SQDG 36:6

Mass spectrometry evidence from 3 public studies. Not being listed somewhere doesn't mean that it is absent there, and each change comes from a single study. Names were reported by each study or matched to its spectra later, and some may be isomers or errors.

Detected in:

seedling (Arabidopsis thaliana)  1 study
leaf (Solanum lycopersicum)  1 study
ocean water column (microbial community)  1 study

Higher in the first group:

whole 11-day-old Arabidopsis thaliana seedlings grown on agar plates; ahp2,3,5 triple mutant vs wild type, both 200 mM NaCl for 24 h: 1.6x (n=5)